8,9-EET

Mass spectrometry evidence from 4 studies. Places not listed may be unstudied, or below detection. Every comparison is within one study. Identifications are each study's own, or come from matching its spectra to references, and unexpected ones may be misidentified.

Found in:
HD11 cells (Gallus gallus)  1 study
heart left ventricle (Mus musculus)  1 study
microglia (Mus musculus)  1 study
bronchoalveolar lavage fluid (Mus musculus)  1 study
bronchoalveolar lavage fluid (Mus musculus with Influenza A virus)  1 study

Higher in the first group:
bronchoalveolar lavage fluid of C57BL/6 mice; influenza PR8 infection (6 days) vs mock (PBS, 19 days): 19× (n=4)
bronchoalveolar lavage fluid of C57BL/6 mice; influenza PR8 infection (9 days) vs mock (PBS, 19 days): 16× (n=4)
bronchoalveolar lavage fluid of C57BL/6 mice; influenza PR8 infection (11 days) vs mock (PBS, 19 days): 3.7× (n=4)
bronchoalveolar lavage fluid of C57BL/6 mice; influenza PR8 infection (13 days) vs mock (PBS, 19 days): 4.2× (n=3)
bronchoalveolar lavage fluid of C57BL/6 mice; influenza PR8 infection (day 3) vs PBS mock: 1.9× (n=5)
bronchoalveolar lavage fluid of C57BL/6 mice; influenza PR8 infection (day 6) vs PBS mock: 7.6× (n=5)
bronchoalveolar lavage fluid of C57BL/6 mice; influenza PR8 infection (day 9) vs PBS mock: 11× (n=5)
bronchoalveolar lavage fluid of C57BL/6 mice; influenza PR8 infection (day 11) vs PBS mock (day 11): 2× (n=5)
bronchoalveolar lavage fluid of C57BL/6 mice; influenza PR8 day 6 vs mock (PBS, day 13): 3.9× (n=4)
chicken HD11 macrophage cells; L. reuteri LR21 treatment vs none, both with LPS: 2.4× (n=5)
left ventricular myocardium of male C57BL/6J mice; myocardial ischemia-reperfusion (infarct border zone) vs sham: 2× (n=8)